# Cardiac acylcarnitines in 4-month-old ob/ob mice on a high-fat diet versus chow

Leptin-deficient ob/ob mice, which are obese and insulin resistant, were fed standard chow or a high-fat diet until 4 months of age. Heart ventricles were collected after a short fast. A targeted LC-MS/MS panel then measured carnitine and the acylcarnitines that carry fatty acids into mitochondria.

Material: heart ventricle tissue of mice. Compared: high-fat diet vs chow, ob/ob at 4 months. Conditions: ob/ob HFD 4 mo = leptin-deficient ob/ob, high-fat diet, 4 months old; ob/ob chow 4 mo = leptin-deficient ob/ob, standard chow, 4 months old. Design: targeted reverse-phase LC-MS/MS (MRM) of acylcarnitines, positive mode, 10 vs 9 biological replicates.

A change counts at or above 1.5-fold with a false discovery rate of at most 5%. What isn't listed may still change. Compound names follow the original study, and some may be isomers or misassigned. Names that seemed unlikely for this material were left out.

Of 29 compounds tested, 8 were higher and none lower in “ob/ob HFD 4 mo” than in “ob/ob chow 4 mo”.

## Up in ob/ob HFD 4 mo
molecule,fold_change,same_direction_in
CAR 8:1,20-fold,10/10
CAR 18:2,9.8-fold,10/10
CAR 18:2;OH,3.6-fold,10/10
CAR 12:0,2.7-fold,10/10
CAR 20:2,2.7-fold,9/10
CAR 14:2,2.5-fold,10/10
Adipoylcarnitine,2.3-fold,10/10
CAR 16:0,2.1-fold,10/10

The changes found are increases. Octenoylcarnitine (C8:1) and linoleoylcarnitine (C18:2) are the most strongly raised, likely reflecting the fatty acids supplied by the diet. Palmitoyl (C16:0), lauroyl (C12:0) and adipoyl species are also higher.